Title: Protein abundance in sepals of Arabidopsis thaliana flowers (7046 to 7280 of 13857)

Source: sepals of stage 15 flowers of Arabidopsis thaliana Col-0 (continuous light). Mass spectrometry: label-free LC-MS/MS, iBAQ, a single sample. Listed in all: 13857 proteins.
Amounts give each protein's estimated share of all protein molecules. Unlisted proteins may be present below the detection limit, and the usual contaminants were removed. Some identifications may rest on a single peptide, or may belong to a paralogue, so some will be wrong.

Gene	Protein name	Amount (ppm)
At2g13440	Glucose-inhibited division family A protein	5.4
AT5G50650		5.4
At1g31020	Thioredoxin O2, mitochondrial	5.4
At4g10730	Uncharacterized protein AT4g10730	5.4
SDR3a	Short-chain dehydrogenase reductase 3a	5.4
GLCNAC1PUT2	UDP-N-acetylglucosamine diphosphorylase 2	5.4
At3g28460	Methyltransferase	5.4
CuAOgamma1	Amine oxidase [copper-containing] gamma 1	5.4
At3g49320	Metal-dependent protein hydrolase	5.4
CYP71B15	Bifunctional dihydrocamalexate synthase/camalexin synthase	5.4
CYCT1-5	Cyclin-T1-5	5.4
emb1273		5.4
IDH3	Isocitrate dehydrogenase [NAD] regulatory subunit 3, mitochondrial	5.4
At1g10850	Receptor-kinase isolog	5.4
RAF20	RAF-like serine/threonine-protein kinase 20	5.4
At2g44730	Alcohol dehydrogenase transcription factor Myb/SANT-like family protein	5.4
At1g09890	rhamnogalacturonan endolyase	5.4
ATG18H	Autophagy-related protein 18h	5.4
HIPP34	Heavy metal-associated isoprenylated plant protein 34	5.4
At4g28330	Pyrroline-5-carboxylate reductase	5.4
CPL4	RNA polymerase II C-terminal domain phosphatase-like 4	5.4
BPG2	GTP-binding protein BRASSINAZOLE INSENSITIVE PALE GREEN 2, chloroplastic	5.4
PAGR	Protein PECTIC ARABINOGALACTAN SYNTHESIS-RELATED	5.4
At3g54290	At3g54290	5.4
AT1G33330		5.4
GSTU3	Glutathione S-transferase U3	5.4
HMT3	Homocysteine S-methyltransferase 3	5.4
PBS1	Serine/threonine-protein kinase PBS1	5.4
CSTF64	Cleavage stimulating factor 64	5.4
BZIP68	bZIP transcription factor 68	5.4
At1g76460	AT1G76460 protein	5.4
EAP3	Protein ENDOPLASMIC RETICULUM-ARRESTED PEN3	5.4
At4g39420	Spatacsin carboxy-terminus protein	5.3
At5g57610	Protein kinase domain-containing protein	5.3
DCAF1	DDB1- and CUL4-associated factor homolog 1	5.3
DET2	Steroid 5-alpha-reductase DET2	5.3
AK1	Aspartokinase 1, chloroplastic	5.3
At3g01380	GPI ethanolamine phosphate transferase 1	5.3
ARP5	Actin-related protein 5	5.3
YLMG1-2	YlmG homolog protein 1-2, chloroplastic	5.3
At5g18500	Probable receptor-like protein kinase At5g18500	5.3
GFAT1	Glutamine--fructose-6-phosphate aminotransferase [isomerizing] 1	5.3
SUB1		5.3
At2g28360	SIT4 phosphatase-associated family protein	5.3
NSP3	Thiohydroximate-O-sulfate sulfur/sulfate-lyase (nitrile-forming) NSP3	5.3
PAP25	Purple acid phosphatase 25	5.3
At4g15955	Alpha/beta-Hydrolases superfamily protein	5.3
At1g67865	At1g67862/At1g67862	5.3
CYP82G1	Dimethylnonatriene synthase	5.3
CPL2	RNA polymerase II C-terminal domain phosphatase-like 2	5.3
JMJ14	Lysine-specific demethylase JMJ14	5.3
At3g09570	Lung seven transmembrane receptor family protein	5.3
UGT72C1	UDP-glycosyltransferase 72C1	5.3
B'THETA	Serine/threonine protein phosphatase 2A 57 kDa regulatory subunit B' theta isoform	5.3
SWI3B	SWI/SNF complex subunit SWI3B	5.3
RSA1	Protein SHORT ROOT IN SALT MEDIUM 1	5.3
SRK2C	Serine/threonine-protein kinase SRK2C	5.3
At5g22080	Chaperone DnaJ-domain superfamily protein	5.3
MCD1	Protein MULTIPLE CHLOROPLAST DIVISION SITE 1	5.3
ULP1A	Ubiquitin-like-specific protease 1A	5.3
SETH3	Probable arabinose 5-phosphate isomerase	5.3
At5g05570	V-SNARE coiled-coil homology domain-containing protein	5.3
SERK1	Somatic embryogenesis receptor kinase 1	5.3
At3g51980	Nucleotide exchange factor Fes1 domain-containing protein	5.3
RLP19	Receptor-like protein 19	5.3
TOPP5	Serine/threonine-protein phosphatase PP1 isozyme 5	5.3
ICME	Isoprenylcysteine alpha-carbonyl methylesterase ICME	5.3
TRN2	Protein TORNADO 2	5.3
UBC35	Ubiquitin-conjugating enzyme E2 35	5.3
ALG11	GDP-Man:Man(3)GlcNAc(2)-PP-Dol alpha-1,2-mannosyltransferase	5.3
At2g30650	Probable 3-hydroxyisobutyryl-CoA hydrolase 2	5.3
At1g36980	(thale cress) hypothetical protein	5.3
HAG3	Elongator complex protein 3	5.3
PDLP7	Plasmodesmata-located protein 7	5.3
At5g44710	Small ribosomal subunit protein mS33	5.3
CXIP4	CAX-interacting protein 4	5.2
TBL41	Protein trichome birefringence-like 41	5.2
PDLP2	Plasmodesmata-located protein 2	5.2
ERD2B	ER lumen protein-retaining receptor B	5.2
At3g19630	Radical SAM superfamily protein	5.2
At4g26650	HnRNP-like protein	5.2
At5g24840	tRNA (guanine-N(7)-)-methyltransferase	5.2
At5g05100	(thale cress) hypothetical protein	5.2
At3g56080	Probable methyltransferase PMT22	5.2
CBSX6	CBS domain-containing protein CBSX6	5.2
ALIS1	ALA-interacting subunit 1	5.2
TIM22-3	Mitochondrial import inner membrane translocase subunit TIM22-3	5.2
AT5G64910		5.2
KCS3	3-ketoacyl-CoA synthase 3	5.2
At1g25520	GDT1-like protein 4	5.2
ELP2	Elongator complex protein 2	5.2
AL2	PHD finger protein ALFIN-LIKE 2	5.2
At3g62080	Uncharacterized protein At3g62080	5.2
At2g34050	ATP synthase mitochondrial F1 complex assembly factor 1	5.2
CESA1	Cellulose synthase A catalytic subunit 1 [UDP-forming]	5.2
At5g09890	non-specific serine/threonine protein kinase	5.2
CER26L	Protein ECERIFERUM 26-like	5.2
NCED3	9-cis-epoxycarotenoid dioxygenase NCED3, chloroplastic	5.2
CYP734A1	Cytochrome P450 734A1	5.2
MAP65-7	65-kDa microtubule-associated protein 7	5.2
At3g28100	WAT1-related protein At3g28100	5.2
At5g18230	Uncharacterized protein At5g18230	5.2
At5g18630	Alpha/beta-Hydrolases superfamily protein	5.2
SUVR2	Probable inactive histone-lysine N-methyltransferase SUVR2	5.2
SAMC2	Probable S-adenosylmethionine carrier 2, chloroplastic	5.2
NUP133	Nuclear pore complex protein NUP133	5.2
MES8	Methylesterase 8	5.2
At1g74300	Alpha/beta-Hydrolases superfamily protein	5.2
CST	Probable serine/threonine-protein kinase CST	5.2
At2g20960	PEARLI 4 protein	5.2
EIF3B-2		5.2
GIP1	GBF-interacting protein 1	5.2
At5g54980	CASP-like protein 2D1	5.2
At2g19400	non-specific serine/threonine protein kinase	5.2
At3g27770	Transmembrane protein	5.2
UBQ8	Polyubiquitin 8	5.2
MOR1	Protein MOR1	5.2
At5g19500	At5g19500	5.2
At3g50560	AT3g50560/T20E23_160	5.1
At3g27390	Uncharacterized membrane protein At3g27390	5.1
At5g14790	TOG domain-containing protein	5.1
NFYB1	Nuclear transcription factor Y subunit B-1	5.1
At1g17330	HD/PDEase domain-containing protein	5.1
At2g38680	5'-nucleotidase	5.1
At4g26310	Elongation factor P (EF-P) family protein	5.1
OFUT15	O-fucosyltransferase 15	5.1
AT5G18790		5.1
At2g23120	Expressed protein	5.1
RPSaB	Small ribosomal subunit protein uS2y	5.1
CESA3	Cellulose synthase A catalytic subunit 3 [UDP-forming]	5.1
At1g13820	Alpha/beta-Hydrolases superfamily protein	5.1
PAT1H2	Protein PAT1 homolog 2	5.1
At2g37160	Uncharacterized protein At2g37160	5.1
SCI1	Style cell-cycle inhibitor 1	5.1
UBP26	Ubiquitin carboxyl-terminal hydrolase 26	5.1
CID12	Polyadenylate-binding protein-interacting protein 12	5.1
4CL4	4-coumarate--CoA ligase 4	5.1
At5g58730	Inositol 3-kinase	5.1
At3g03010	peptidyl-tRNA hydrolase	5.1
At1g13190	F3F19.21 protein	5.1
AT5G43400		5.1
At1g19370	F18O14.9	5.1
DBR4	Double-stranded RNA-binding protein 4	5.1
DTX29	Protein DETOXIFICATION 29	5.1
At5g58950	At5g58950	5.1
UBP8	Ubiquitin carboxyl-terminal hydrolase 8	5.1
At1g44960	SNARE associated Golgi protein family	5.1
GA2	Ent-kaur-16-ene synthase, chloroplastic	5.1
OSCA2.4	Hyperosmolality-gated Ca2+ permeable channel 2.4	5.1
ORP4B	Oxysterol-binding protein-related protein 4B	5.1
TAF6	Transcription initiation factor TFIID subunit 6	5.1
CLT3	Protein CLT3, chloroplastic	5.1
FH7	Formin-like protein 7	5.1
ARO1		5.1
At1g14390	Probable LRR receptor-like serine/threonine-protein kinase At1g14390	5
At3g10030	UMP kinase	5
At4g01037	Protein WHAT'S THIS FACTOR 1 homolog, chloroplastic	5
KCS2	3-ketoacyl-CoA synthase 2	5
At1g08940	Phosphoglycerate mutase-like protein AT74H	5
ATG8H	Autophagy-related protein 8h	5
VIP4	Protein LEO1 homolog	5
At5g52780	Uncharacterized protein PAM68-like	5
At5g44620	AT5G44620 protein	5
At3g52760	Protein YIP	5
ATC401	Pentatricopeptide repeat-containing protein At5g21222	5
At5g64180	Tropomyosin	5
At5g15810	tRNA (guanine(26)-N(2))-dimethyltransferase 1	5
At3g03120	ADP-ribosylation factor	5
At1g16810	(thale cress) hypothetical protein	5
TOC90	Translocase of chloroplast 90, chloroplastic	5
LECRK64	Lectin-domain containing receptor kinase VI.4	5
At1g23500	GDSL esterase/lipase At1g23500	5
GLUTRBP	Glutamyl-tRNA reductase-binding protein, chloroplastic	5
At1g67950	RRM domain-containing protein	5
PYL5	Abscisic acid receptor PYL5	5
HMGB9	High mobility group B protein 9	5
At5g10290	Probable LRR receptor-like serine/threonine-protein kinase At5g10290	5
CRRSP35	Putative cysteine-rich repeat secretory protein 35	5
RLP4	Receptor-like protein 4	5
OFUT35	O-fucosyltransferase 35	5
At1g78010	TrmE-type G domain-containing protein	5
GAE5	UDP-glucuronate 4-epimerase 5	5
OMTF3		5
At3g62920	(thale cress) hypothetical protein	5
TT9	Protein TRANSPARENT TESTA 9	5
TIM14-2	Mitochondrial import inner membrane translocase subunit TIM14-2	5
At3g51010	(thale cress) hypothetical protein	5
AT5G01430		5
At1g33290	P-loop containing nucleoside triphosphate hydrolases superfamily protein	5
At2g12475	Defensin-like protein 112	5
SUVH3	Histone-lysine N-methyltransferase, H3 lysine-9 specific SUVH3	5
AXY4L	xyloglucan O-acetyltransferase 2	5
VPS37-2	Vacuolar protein-sorting-associated protein 37 homolog 2	5
At1g52370	Large ribosomal subunit protein uL22c	5
SKIP16	F-box protein SKIP16	5
At4g25300	SRG1-like protein	5
PRA1A2	PRA1 family protein A2	5
CBP60C	Calmodulin-binding protein 60 C	4.9
At1g51540	At1g51540	4.9
At3g16175	Acyl-coenzyme A thioesterase 13	4.9
At1g12760	E3 ubiquitin-protein ligase At1g12760	4.9
NAC056	NAC transcription factor 56	4.9
At1g17940	Uncharacterized protein At1g17940	4.9
TAF10	Transcription initiation factor TFIID subunit 10	4.9
At5g51180	DUF676 domain-containing protein	4.9
At3g19810	Large ribosomal RNA subunit accumulation protein YCED homolog 1, chloroplastic	4.9
KAPP	Protein phosphatase 2C 70	4.9
VCR	Varicose-related protein	4.9
GULLO6	Probable L-gulonolactone oxidase 6	4.9
CKL12	Casein kinase 1-like protein 12	4.9
At1g73460	Uncharacterized protein At1g73460	4.9
At1g48100	Polygalacturonase At1g48100	4.9
SAC4	Phosphoinositide phosphatase SAC4	4.9
At5g14710	(thale cress) hypothetical protein	4.9
At1g22060	Sporulation-specific protein	4.9
At3g51750	Uncharacterized protein	4.9
AT5G13240		4.9
At3g60590	Cytochrome P450 family protein	4.9
At1g78490	CYP708A3	4.9
CRK19	Cysteine-rich receptor-like protein kinase 19	4.9
AHL4	AT-hook motif nuclear-localized protein 4	4.9
ASY2	Meiosis-specific protein ASY2	4.9
At4g12600	Ribosomal protein L7Ae/L30e/S12e/Gadd45 family protein	4.9
EXPA8	Expansin-A8	4.9
CPK4	Calcium-dependent protein kinase 4	4.9
CPL1	RNA polymerase II C-terminal domain phosphatase-like 1	4.9
A39	Aspartic proteinase 39	4.9
CYCL1-1	Cyclin-L1-1	4.9
At2g05790	glucan endo-1,3-beta-D-glucosidase	4.9
CRCK3	Calmodulin-binding receptor-like cytoplasmic kinase 3	4.9
At5g57100	Nucleotide-sugar uncharacterized transporter 1	4.9
At3g46450	SEC14 cytosolic factor family protein / phosphoglyceride transfer family protein	4.9
VIP5	Protein RTF1 homolog	4.9
At4g28260	At4g28260	4.9
At3g12180	Protein cornichon homolog 1	4.8